Central metabolites across light conditions in wild-type and vip1-1 Chlamydomonas reinhardtii

Wild-type Chlamydomonas reinhardtii and the vip1-1 mutant were grown under normal light or moved to high light. The vip1-1 strain carries a loss-of-function mutation in the hexakisphosphate kinase that makes the inositol pyrophosphates InsP7 and InsP8, which are signalling molecules linked to energy and phosphate status. Freeze-dried cells were profiled by targeted LC-MS/MS for central carbon metabolites, cofactors and amino acids.

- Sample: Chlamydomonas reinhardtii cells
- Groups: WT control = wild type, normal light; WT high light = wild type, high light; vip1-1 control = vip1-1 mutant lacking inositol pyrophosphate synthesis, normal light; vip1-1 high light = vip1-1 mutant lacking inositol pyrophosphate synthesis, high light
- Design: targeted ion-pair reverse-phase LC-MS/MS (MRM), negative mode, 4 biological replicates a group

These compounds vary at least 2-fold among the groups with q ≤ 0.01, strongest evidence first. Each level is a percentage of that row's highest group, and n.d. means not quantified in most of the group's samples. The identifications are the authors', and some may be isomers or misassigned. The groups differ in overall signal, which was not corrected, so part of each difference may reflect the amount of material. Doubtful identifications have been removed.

Ribulose 1,5-bisphosphate: WT control = <1, WT high light = 4, vip1-1 control = 2, vip1-1 high light = 100; Aspartic acid: WT control = 12, WT high light = 100, vip1-1 control = 8, vip1-1 high light = 48; UDP-glucose: WT control = 20, WT high light = 39, vip1-1 control = 10, vip1-1 high light = 100; ATP: WT control = 24, WT high light = 37, vip1-1 control = 6, vip1-1 high light = 100; Phosphoenolpyruvic acid: WT control = 12, WT high light = 76, vip1-1 control = 14, vip1-1 high light = 100; Erythrose 4-phosphate: WT control = 22, WT high light = 55, vip1-1 control = 100, vip1-1 high light = 92; Glyceraldehyde 3-phosphate: WT control = 25, WT high light = 53, vip1-1 control = 100, vip1-1 high light = 99; cis-Aconitic acid: WT control = 27, WT high light = 61, vip1-1 control = 45, vip1-1 high light = 100; Fructose 1,6-bisphosphate: WT control = 11, WT high light = 16, vip1-1 control = 68, vip1-1 high light = 100; NAD+: WT control = 85, WT high light = 100, vip1-1 control = 28, vip1-1 high light = 63; Glucose 6-phosphate: WT control = 29, WT high light = 57, vip1-1 control = 100, vip1-1 high light = 97; 3-Phosphoglyceric acid: WT control = 19, WT high light = 86, vip1-1 control = 23, vip1-1 high light = 100; Dihydroxyacetone phosphate: WT control = 53, WT high light = 29, vip1-1 control = 100, vip1-1 high light = 88; Hexose 1-phosphate: WT control = 30, WT high light = 51, vip1-1 control = 62, vip1-1 high light = 100; Glutamine: WT control = 100, WT high light = 86, vip1-1 control = 27, vip1-1 high light = 71; Cystine: WT control = 28, WT high light = 100, vip1-1 control = 21, vip1-1 high light = 92; Ribose 5-phosphate: WT control = 38, WT high light = 47, vip1-1 control = 100, vip1-1 high light = 98; Sedoheptulose 7-phosphate: WT control = 35, WT high light = 79, vip1-1 control = 100, vip1-1 high light = 83; Glucose: WT control = 100, WT high light = 78, vip1-1 control = 79, vip1-1 high light = 34; Shikimic acid: WT control = 36, WT high light = 100, vip1-1 control = 58, vip1-1 high light = 30; NADP+: WT control = 78, WT high light = 69, vip1-1 control = 43, vip1-1 high light = 100.
Pentulose 5-phosphate: WT control = 49, WT high light = 49, vip1-1 control = 100, vip1-1 high light = 76.

Ribulose 1,5-bisphosphate and fructose 1,6-bisphosphate peak in the mutant under high light. Several sugar phosphates, including erythrose 4-phosphate, glyceraldehyde 3-phosphate, glucose 6-phosphate, ribose 5-phosphate and sedoheptulose 7-phosphate, are highest in the mutant under normal light. Aspartic acid, cystine and shikimic acid peak in wild type under high light, while glutamine and free glucose are highest in the wild-type normal-light control.